## Metabolites annotated in a blended apple, red kale, blackberry, lime and ginger juice (LC-MS, negative ion mode)

A juice was pressed from apples, red kale leaves, blackberries, lime juice and ginger, then left untreated or processed by mild or strong heating, high-pressure processing at 400 MPa, or ultra-shear technology, in which juice is pressurized to 400 MPa and released through a valve. Polar extracts were analysed by reverse-phase liquid chromatography with high-resolution mass spectrometry in negative ion mode. The list gives compounds annotated across all samples together, by matching to standards or spectral libraries.

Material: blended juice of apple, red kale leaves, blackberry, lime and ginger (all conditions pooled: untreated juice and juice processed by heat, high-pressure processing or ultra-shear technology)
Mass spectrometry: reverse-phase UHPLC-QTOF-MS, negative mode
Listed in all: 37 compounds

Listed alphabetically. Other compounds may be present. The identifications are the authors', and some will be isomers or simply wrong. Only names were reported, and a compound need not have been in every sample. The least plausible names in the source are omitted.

2,3-Dihydroxybenzoic acid
2,4,6-Trihydroxybenzoic acid
3-Caffeoylquinic acid
4-Hydroxybenzaldehyde
5-Caffeoylquinic acid
Catechin
Citric acid
Cryptochlorogenic acid
Diosmin
Ellagic acid
Epicatechin
Eriocitrin
Ferulic acid
Gallic acid
Glucose
Isoquercitrin
Kaempferol 3-O-glucosyl(1-2)rhamnoside
Narcissin
Naringenin
Naringin
Pantothenic acid
Phloretin
Phlorizin
Phloroglucinaldehyde
Procyanidin B1
Procyanidin B2
Procyanidin B3
Procyanidin C1
Protocatechuic acid
Quercetin 3-O-glucuronide
Quercitrin
Quinic acid
Rutin
Salicylic acid
Sinapic acid
Sorbitol
Sucrose

Many of the names can be traced to single ingredients. Phlorizin, phloretin and procyanidins point to apple, while eriocitrin, naringin and diosmin are typical citrus flavonoids and ellagic acid is characteristic of blackberry. Small phenolic acids such as protocatechuic and 2,4,6-trihydroxybenzoic acid and phloroglucinaldehyde are known breakdown products of anthocyanins and other flavonoids.